PC 20:4_22:6

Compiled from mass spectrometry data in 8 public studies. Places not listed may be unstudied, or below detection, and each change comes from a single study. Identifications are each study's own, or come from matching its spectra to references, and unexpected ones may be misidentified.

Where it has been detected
liver (Mus musculus): 3 studies
intestinal contents (Cyprinus carpio): 1 study
kidney marrow (Danio rerio): 1 study
blood plasma (Homo sapiens): 1 study
heart left ventricle (Mus musculus): 1 study
retina (Mus musculus): 1 study

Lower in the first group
hepatocyte PGC-1α4 overexpression vs Alb-Cre control, females on MASLD diet, in liver of female mice fed a high-fat, high-fructose, cholesterol-rich diet: 2.3-fold (n=10)
hepatocyte PGC-1α4 overexpression vs Alb-Cre control, males on MASLD diet, in liver of male mice fed a high-fat, high-fructose, cholesterol-rich diet: 2.8-fold (n=11)